Trichocarposide

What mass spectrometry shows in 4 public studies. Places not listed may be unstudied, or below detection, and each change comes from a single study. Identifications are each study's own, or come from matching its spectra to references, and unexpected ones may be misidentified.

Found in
- in vitro shoots (Populus nigra) — 1 study
- leaf (Populus nigra with Cladosporium cladosporioides) — 1 study
- phloem (Populus tremula) — 1 study
- cambium (Populus tremula) — 1 study
- expanding xylem (Populus tremula) — 1 study

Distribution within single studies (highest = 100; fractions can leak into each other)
- Populus tremula: phloem 100, expanding xylem 10, cambium 6, mature xylem 1

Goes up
- 0.4 mM vs 2.0 mM ammonium, in xylem sap of greenhouse-grown Populus × canescens clone INRA 717-1B4 plants: 1.9-fold (n=6)
- 0.4 mM vs 2.0 mM nitrate, in xylem sap of greenhouse-grown Populus × canescens clone INRA 717-1B4 plants: 3.1-fold (n=5)

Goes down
- nitrate vs ammonium, both at 2.0 mM, in xylem sap of greenhouse-grown Populus × canescens clone INRA 717-1B4 plants: 2.3-fold (n=6)
- 8.0 mM vs 2.0 mM ammonium, in xylem sap of greenhouse-grown Populus × canescens clone INRA 717-1B4 plants: 2.7-fold (n=6)
- 8.0 mM vs 2.0 mM nitrate, in xylem sap of greenhouse-grown Populus × canescens clone INRA 717-1B4 plants: 2.5-fold (n=6)

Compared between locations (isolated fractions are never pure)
- mature xylem vs expanding xylem, in Populus tremula: 23-fold lower (n=5)
- phloem vs cambium, in Populus tremula: 9.5-fold higher (n=5)